**N-Acetyltryptophan**

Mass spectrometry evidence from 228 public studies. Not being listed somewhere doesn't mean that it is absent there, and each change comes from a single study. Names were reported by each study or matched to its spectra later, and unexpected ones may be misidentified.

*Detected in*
• blood plasma (Homo sapiens) — 31 studies
• blood serum (Mus musculus) — 30 studies
• blood serum (Homo sapiens) — 22 studies
• feces (Homo sapiens) — 21 studies
• feces (Mus musculus) — 19 studies
• urine (Homo sapiens) — 12 studies
• blood serum (Rattus norvegicus) — 9 studies
• cecal contents (Mus musculus) — 8 studies
• blood plasma (Mus musculus) — 8 studies
• liver (Mus musculus) — 5 studies
• blood serum (Sus scrofa) — 4 studies
• blood serum (Bos taurus) — 3 studies
• intestinal contents (Mus musculus) — 3 studies
• colon contents (Mus musculus) — 3 studies
• colon (Mus musculus) — 3 studies
• blood plasma (Bos taurus) — 2 studies
• cecal contents (Gallus gallus) — 2 studies
• saliva (Homo sapiens) — 2 studies
• cecal contents (Rattus norvegicus) — 2 studies
• feces (Rattus norvegicus) — 2 studies
• blood plasma (Sus scrofa) — 2 studies
• intestinal contents (Acrossocheilus fasciatus) — 1 study
• blood serum (Canis lupus familiaris) — 1 study
• blood plasma (Canis lupus familiaris) — 1 study
• ovary (Capra hircus) — 1 study
• uterus (Capra hircus) — 1 study
• feces (Cervus elaphus) — 1 study
• seed (Chenopodium quinoa) — 1 study
• blood serum (Felis catus) — 1 study
• feces (Felis catus) — 1 study
• blood plasma (Gallus gallus) — 1 study
• blood plasma (Gallus gallus with Mycoplasma synoviae) — 1 study
• blood serum (Gallus gallus) — 1 study
• cecum (Gallus gallus) — 1 study
• jejunal contents (Gallus gallus) — 1 study
• feces (Gallus gallus) — 1 study
• liver (Homo sapiens) — 1 study
• bronchoalveolar lavage fluid (Homo sapiens) — 1 study
• colostrum (Homo sapiens) — 1 study
• blood (Homo sapiens) — 1 study
• dried blood spot (Homo sapiens) — 1 study
• cerebrospinal fluid (Homo sapiens) — 1 study
• kidney (Homo sapiens) — 1 study
• skin (Homo sapiens) — 1 study
• uterine fluid (Homo sapiens) — 1 study
• colorectum (Homo sapiens) — 1 study
• colon (Macaca fascicularis) — 1 study
• intestinal contents (Micropterus salmoides) — 1 study
• duodenal contents (Mus musculus) — 1 study
• jejunal contents (Mus musculus) — 1 study
• ileal contents (Mus musculus) — 1 study
• feces (Mus musculus with Romboutsia ilealis) — 1 study
• jejunum (Mus musculus) — 1 study
• gastrocnemius muscle (Mus musculus) — 1 study
• intestine (Mus musculus) — 1 study
• lung (Mus musculus) — 1 study
• colonic contents (Mus musculus) — 1 study
• gut contents (Mus musculus) — 1 study
• small intestinal content (Mus musculus) — 1 study
• visceral white adipose tissue (Mus musculus) — 1 study
• placenta (Mus musculus) — 1 study
• urine (Mus musculus) — 1 study
• brain (Mus musculus) — 1 study
• grain (Oryza sativa) — 1 study
• blood plasma (Ovis aries) — 1 study
• colonic contents (Ovis aries) — 1 study
• feces (Ovis aries) — 1 study
• intestinal contents (Rattus norvegicus) — 1 study
• intestinal contents (Siniperca chuatsi) — 1 study
• whole plant (Spirodela polyrhiza) — 1 study
• cervix (Sus scrofa) — 1 study
• feces (Taeniopygia guttata) — 1 study

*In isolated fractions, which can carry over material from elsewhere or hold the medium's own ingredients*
• cell suspension culture, soluble fraction (Arabidopsis thaliana) — 1 study
• root apoplastic fluid, culture medium (Brassica rapa with Pseudomonas sp.) — 1 study
• urine, extracellular vesicles (Homo sapiens) — 1 study
• gastric cancer organoids, culture medium (Homo sapiens) — 1 study
• Caco-2 cells, culture medium (Homo sapiens) — 1 study

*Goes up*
• human blood serum | non-functioning pituitary neuroendocrine tumor vs healthy | 1.5x (n=17)
• venous blood serum of healthy adult men | after maximal exercise vs at rest, endurance athletes | 1.7x (n=11)
• human serum | chronic kidney disease vs healthy | 3.7x (n=9)
• serum of Sprague-Dawley rats | oxymatrine 160 mg/kg (8 weeks) vs untreated, both on high-fat diet | 3x (n=6)
• blood serum of female C57BL/6 mice | broad-spectrum antibiotics vs untreated, both uninfected | 2.2x (n=6)
• feces of male C57BL/6J mice | azithromycin exposure vs no antibiotic | 2.7x (n=10)
• feces of gnotobiotic C57BL/6J mice | bacterial colonization vs germ-free, at 9 weeks | 3.1x (n=4)
• feces of gnotobiotic C57BL/6J mice | bacteria plus yeast colonization vs germ-free, at 9 weeks | 3.1x (n=4)
• feces of gnotobiotic C57BL/6J mice | bacteria plus yeasts vs yeasts alone, at 4 weeks | 2.1x (n=3)
• liver of young male C57BL/6J mice | 2-h nighttime restricted feeding vs ad libitum regular diet | 1.5x (n=5)
• liver of young male C57BL/6J mice | 30% inulin fiber diet vs regular diet | 1.8x (n=5)

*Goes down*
• blood serum of BALB/c mice | co-housed with pet store mice (4 weeks) vs specific pathogen-free, BALB/c | 1.8x (n=6)
• serum of Sprague-Dawley rats | podophyllotoxin (20 mg/kg/day) vs control | 3.9x (n=7)
• blood serum of adult male C57BL/6J mice | high-fat diet vs standard diet, wild type | 2x (n=4)
• blood serum of adult male C57BL/6J mice | high-fat diet vs standard diet, NQO1 transgenic | 1.8x (n=5)
• cecal contents of male C57BL/6J mice | high-fat diet vs normal chow, both under normal light/dark cycle | 4.3x (n=6)
• feces of adult C57BL/6J mice | preventive D-lactate-free probiotic vs none, both with DSS colitis | 2.1x (n=10)
• feces of Gansu red deer (Cervus elaphus kansuensis) | wild vs captive red deer | 9.4x (n=6)
• mature unmilled grains of Asian rice (Oryza sativa) varieties | black rice varieties vs brown rice varieties | 12x (n=4)
• mature unmilled grains of Asian rice (Oryza sativa) varieties | red rice varieties vs brown rice varieties | 5.6x (n=4)
• surgically resected human kidney tissue from clear cell renal cell carcinoma patients | ccRCC tumour vs adjacent normal kidney | 2.7x (n=11)

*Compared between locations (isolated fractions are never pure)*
• Mus musculus | colonic vs duodenal contents, control mice | 2.6x higher (n=6)